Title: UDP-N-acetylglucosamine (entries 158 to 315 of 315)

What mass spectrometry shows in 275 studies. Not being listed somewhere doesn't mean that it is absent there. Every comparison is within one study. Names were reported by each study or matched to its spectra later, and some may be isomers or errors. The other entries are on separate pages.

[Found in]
- jejunum (Mus musculus): 1 study
- medial prefrontal cortex (Mus musculus): 1 study
- BV-2 cells (Mus musculus): 1 study
- frontal lobe (Mus musculus): 1 study
- 4T1 tumor (Mus musculus): 1 study
- KPC cells (Mus musculus): 1 study
- colon contents (Mus musculus): 1 study
- blood serum (Mus musculus): 1 study
- gastrocnemius muscle (Mus musculus): 1 study
- proximal tubular epithelial cells (Mus musculus): 1 study
- colonic contents (Mus musculus): 1 study
- J2 macrophages (Mus musculus): 1 study
- J2 macrophages (Mus musculus with Cowpox virus): 1 study
- intestinal contents (Mus musculus): 1 study
- intestinal contents (Mus musculus with Escherichia coli): 1 study
- stomach (Mus musculus): 1 study
- CD8-positive T cells (Mus musculus): 1 study
- B cells (Mus musculus): 1 study
- entorhinal cortex (Mus musculus): 1 study
- primary visual cortex (Mus musculus): 1 study
- macrophages (Mus musculus): 1 study
- bone marrow stromal cells (Mus musculus): 1 study
- Hoxb8-ER immortalized myeloid progenitors (Mus musculus): 1 study
- cultured cells (Mycobacterium tuberculosis): 1 study
- leaf (Nicotiana tabacum): 1 study
- liver (Oncorhynchus mykiss): 1 study
- abdominal aorta (Oryctolagus cuniculus): 1 study
- milk (Ovis aries): 1 study
- root (Paeonia lactiflora): 1 study
- rhizome (Paris polyphylla): 1 study
- cultured cells (Pasteurella multocida): 1 study
- mycelium (Penicillium italicum): 1 study
- fruiting body (Pleurotus geesteranus): 1 study
- stem (Prunus mume): 1 study
- stem (Prunus mume with Prunus persica): 1 study
- cultured cells (Pseudomonas aeruginosa): 1 study
- cultured cells (Pseudomonas protegens): 1 study
- cultured cells (Pseudomonas umsongensis): 1 study
- esophagus (Rattus norvegicus): 1 study
- kidney (Rattus norvegicus): 1 study
- myocardium (Rattus norvegicus): 1 study
- trigeminal nucleus caudalis (Rattus norvegicus): 1 study
- INS-1 cells (Rattus norvegicus): 1 study
- NRK-49F cells (Rattus norvegicus): 1 study
- cultured cells (Roseovarius nubinhibens): 1 study
- bark (Salix integra): 1 study
- bark (Salix miyabeana): 1 study
- flower (Salix songarica): 1 study
- leaf (Salix songarica): 1 study
- bark (Salix × jiangsuensis): 1 study
- gill (Scapharca subcrenata): 1 study
- leaf (Solanum habrochaites): 1 study
- glandular trichome (Solanum habrochaites): 1 study
- leaf (Solanum lycopersicum): 1 study
- glandular trichome (Solanum lycopersicum): 1 study
- leaf (Solanum tuberosum): 1 study
- cultured cells (Streptococcus pneumoniae): 1 study
- cultured cells (Streptococcus pyogenes): 1 study
- cultured cells (Streptomyces clavuligerus): 1 study
- cultured cells (Streptomyces virginiae): 1 study
- cultured cells (Sulfitobacter sp.): 1 study
- biceps femoris muscle (Sus scrofa): 1 study
- oocytes (Sus scrofa): 1 study
- jejunum (Sus scrofa): 1 study
- placenta (Sus scrofa): 1 study
- IPEC-J2 cells (Sus scrofa): 1 study
- IPEC-J2 cells (Sus scrofa with Porcine epidemic diarrhea virus): 1 study
- IPEC-J2 cells (Sus scrofa with Rotavirus A): 1 study
- IPEC-J2 cells (Sus scrofa with Rotavirus A with Porcine epidemic diarrhea virus): 1 study
- pupa (Telenomus remus): 1 study
- cultured cells (Thalassiosira pseudonana): 1 study
- bloodstream form (Trypanosoma brucei): 1 study
- epimastigotes (Trypanosoma cruzi): 1 study
- mycelium (Verticillium dahliae): 1 study
- leaf (Zea mays): 1 study
- fermented mung bean sour liquid (microbial community with Vigna radiata): 1 study
- enrichment culture (microbial community): 1 study
- compost (microbial community with Agaricus bisporus): 1 study
- hindgut (microbial community with Bombus terrestris): 1 study

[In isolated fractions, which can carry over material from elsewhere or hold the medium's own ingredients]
- cultured cells, culture medium (Akkermansia muciniphila): 1 study
- cultured cells, extracellular vesicles (Alicyclobacillus acidoterrestris): 1 study
- cultured cells, culture medium (Aspergillus fumigatus): 1 study
- cultured cells, culture medium (Bacillus sp. HC-1): 1 study
- cultured cells, culture medium (Bacillus subtilis): 1 study
- flower, culture medium (Dendrobium officinale): 1 study
- cultured cells, outer membrane vesicles (Escherichia coli): 1 study
- cultured cells, culture medium (Gordonia sp. HAEJ-1): 1 study
- glioblastoma stem cells, culture medium (Homo sapiens): 1 study
- glioblastoma stem cells, culture medium (Homo sapiens with Rattus norvegicus): 1 study
- red blood cells, erythrocytes (Homo sapiens): 1 study
- cultured cells, outer membrane vesicles (Lactococcus lactis): 1 study
- cultured cells, culture medium (Leucobacter sp. HA-1 with Bacillus sp. HC-1): 1 study
- cultured cells, culture medium (Leucobacter sp. HA-1 with Gordonia sp. HAEJ-1): 1 study
- brain organoids, culture medium (Rattus norvegicus): 1 study
- cultured cells, culture medium (Rhizopus microsporus): 1 study

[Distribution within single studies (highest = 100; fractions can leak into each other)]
- Homo sapiens: red blood cells 100, blood 85, blood plasma 21
- Homo sapiens: red blood cells 100, blood 88, blood plasma 10

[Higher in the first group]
- Newcastle disease virus infection (MOI 3, 24 h) vs mock [human A549 lung carcinoma cells]: 4.7-fold (n=5)
- influenza A H1N1 (WSN) infection vs mock [human A549 lung adenocarcinoma cells]: 1.6-fold (n=6)
- IFN-γ (overnight) vs unstimulated [bone marrow-derived macrophages from male C57BL/6 mice, differentiated with L929-conditioned medium]: 1.6-fold (n=4)
- IFN-γ priming vs none, both LPS-stimulated [bone marrow-derived macrophages from male C57BL/6 mice, differentiated with L929-conditioned medium]: 1.6-fold (n=4)
- tumour vs adjacent normal tissue, patients over 65 [breast tissue from women with hormone receptor-positive invasive breast cancer]: 41-fold (n=9)
- 24 h activation vs naive (0 h) [splenic CD8+ T cells from 8-week-old C57BL/6J mice, cultured in vitro]: 1.9-fold (n=3)
- 48 h activation vs naive (0 h) [splenic CD8+ T cells from 8-week-old C57BL/6J mice, cultured in vitro]: 2.2-fold (n=3)
- antimycin A plus 2-deoxy-D-glucose (24 h, normoxia) vs serum-free vehicle [human ciPTEC-14.4 conditionally immortalized proximal tubule epithelial cells]: 6-fold (n=3)
- left-sided tubular adenocarcinoma vs matched normal colon [left colon tissue from colorectal cancer patients]: 2.7-fold (n=10)
- ASN2 deletion vs wild type [Candida glabrata cells cultured in DMEM for 3 h]: 3.1-fold (n=6)
- 0.02% glucose (starvation) vs 2% glucose [Schizosaccharomyces pombe 972 h- cells grown in EMM2 minimal medium]: 1.9-fold (n=3)
- 0.08% glucose vs 2% glucose [Schizosaccharomyces pombe 972 h- cells grown in EMM2 minimal medium]: 1.7-fold (n=3)
- spxB mutant vs wild type [Streptococcus pneumoniae D39 cells grown in chemically defined medium]: 7.2-fold (n=6)
- spxB lctO double mutant vs wild type [Streptococcus pneumoniae D39 cells grown in chemically defined medium]: 6.5-fold (n=6)
- tylosin-selected macrolide-resistant strain vs sensitive parent strain [Streptococcus suis ATCC 700794 cells grown in Todd-Hewitt broth to exponential phase]: 3.2-fold (n=6)
- 15 min nitrogen starvation vs before starvation [wild-type Schizosaccharomyces pombe 972 h- cells grown in EMM2 medium]: 2.7-fold (n=3)
- 30 min nitrogen starvation vs before starvation [wild-type Schizosaccharomyces pombe 972 h- cells grown in EMM2 medium]: 3.1-fold (n=3)
- 60 min nitrogen starvation vs before starvation [wild-type Schizosaccharomyces pombe 972 h- cells grown in EMM2 medium]: 5.9-fold (n=3)
- ketogenic diet vs control purified diet [feces of mice]: 12-fold (n=5)
- doxorubicin (5 mg/kg weekly, 5 weeks) vs saline [feces of male C57BL/6 mice]: 1.6-fold (n=8)
- hyperosmotic 480 mOsm vs 280 mOsm control (24 h) [human IOBA-NHC conjunctival epithelial cells]: 1.9-fold (n=5)
- cowpox virus infection (MOI 0.5, 24 h) vs uninfected [immortalized mouse J2 macrophages]: 1.6-fold (n=6)
- early-stage lung adenocarcinoma tumour vs paired normal adjacent tissue [resected lung tissue from patients with early-stage lung adenocarcinoma]: 3-fold (n=65)
- MII stage after 44 h in vitro maturation vs GV stage [denuded oocytes of domestic pigs]: 3.5-fold (n=4)
- salt stress vs untreated [roots of soybean (Glycine max) plants]: 2.1-fold (n=4)
- gastric epithelial Odc knockout vs wild type [gastric tissue of male C57BL/6 mice]: 1.9-fold (n=4)
- high sugar diet (7 days) vs control diet, both fasted [bodies (thorax and abdomen) of adult male Drosophila melanogaster (w1118CS)]: 1.6-fold (n=5)

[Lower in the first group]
- elderly vs young adults [blood plasma from human donors]: 2.2-fold (n=15)
- serum-free medium (24 h) vs serum-containing medium [human ciPTEC-14.4 conditionally immortalized proximal tubule epithelial cells]: 1.6-fold (n=6)
- 1 mM L-asparagine vs unsupplemented, both ASN2 deletion [Candida glabrata cells cultured in DMEM for 3 h]: 2.7-fold (n=6)
- confrontation culture with fungal pathogen vs KH13 grown alone [mycelium of Streptomyces strain KH13 (Streptomyces virginiae) scraped from CPDA plates]: 2.1-fold (n=3)
- RPMI + galactose vs RPMI + glucose [cells of Streptococcus pneumoniae blood isolate 4559 (serotype 14)]: 1.9-fold (n=6)
- RPMI + galactose vs RPMI + glucose [cells of Streptococcus pneumoniae ear isolate 947 (serotype 14)]: 1.6-fold (n=6)
- pooled human serum vs RPMI 1640 medium [cells of Streptococcus pyogenes strain HKU419 (M1T1)]: 31-fold (n=6)
- pooled human serum vs RPMI 1640 medium [cells of Streptococcus pyogenes strain 5448 (M1T1)]: 21-fold (n=6)
- pooled human serum vs RPMI 1640 medium [cells of Streptococcus pyogenes strain SP444 (M4)]: 13-fold (n=6)
- pooled human serum vs RPMI 1640 medium [cells of Streptococcus pyogenes strain PS006 (M28)]: 27-fold (n=6)
- pooled human serum vs RPMI 1640 medium [cells of Streptococcus pyogenes strain PS003 (M77)]: 13-fold (n=6)
- 0% glucose (fasting) vs 2% glucose [Schizosaccharomyces pombe 972 h- cells grown in EMM2 minimal medium]: 16-fold (n=3)
- stationary phase (1 d) vs exponential phase, on glucose [Escherichia coli K-12 cells grown in shake flasks]: 3.7-fold (n=3)
- stationary phase (3 d) vs exponential phase, on glucose [Escherichia coli K-12 cells grown in shake flasks]: 14-fold (n=3)
- control purified diet vs chow [feces of mice]: 21-fold (n=5)
- 6 h vs 1 h of fermentation [mung bean sour liquid, a traditionally fermented food]: 2-fold (n=6)
- 12 h vs 1 h of fermentation [mung bean sour liquid, a traditionally fermented food]: 3.7-fold (n=6)
- 24 h vs 1 h of fermentation [mung bean sour liquid, a traditionally fermented food]: 2.8-fold (n=6)
- phenanthrene-9,10-dione (2 h) vs DMSO vehicle [human Hep-G2 hepatoblastoma cells]: 1.7-fold (n=4)
- menadione (2 h) vs DMSO vehicle [human Hep-G2 hepatoblastoma cells]: 1.8-fold (n=4)
- Lactobacillus apis supplementation (9 days) vs unsupplemented [hindguts of adult Bombus terrestris worker bees]: 2.2-fold (n=6)
- calcium and magnesium deficiency vs complete Hoagland's solution [leaves (7th leaf, midrib removed, at flower budding) of cigar tobacco Nicotiana tabacum cultivar Haiyan 101]: 4.4-fold (n=6)
- heat stress (39 °C, 10 h/day, 7 days) vs normal temperature, both with saline gavage [liver of 8-week-old Kunming mice]: 2.3-fold (n=3)
- tea intercropping vs monocropping, fourth sampling [roots of Paeonia lactiflora (white peony) plants]: 2.6-fold (n=3)
- fourth vs first sampling (60 days later), tea intercropping [roots of Paeonia lactiflora (white peony) plants]: 3.7-fold (n=3)
- embryonic day 21 vs embryonic day 15 [skin of female Yulin black duck embryos]: 2.7-fold (n=6)
- embryonic day 27 vs embryonic day 21 [skin of female Yulin black duck embryos]: 23-fold (n=6)
- Giardiavirus-infected vs GLV-free WB trophozoites [Giardia duodenalis trophozoites]: 2.3-fold (n=3)

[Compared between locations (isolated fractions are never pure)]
- anterior insular cortex vs parietal cortex [cerebral cortex of adult crab-eating macaques]: 1.6-fold higher (n=5)
- plasma vs whole blood [Homo sapiens]: 8.1-fold lower (n=4)
- flower vs leaf, both from Shihezi [Salix songarica]: 10-fold higher (n=3)
- red blood cells vs plasma, after 10 h fasting [Homo sapiens]: 4.7-fold higher (n=4)
- red blood cells vs plasma [Homo sapiens]: 2.4-fold higher (n=3)
- red blood cell fraction vs plasma [Homo sapiens]: 11-fold higher (n=4)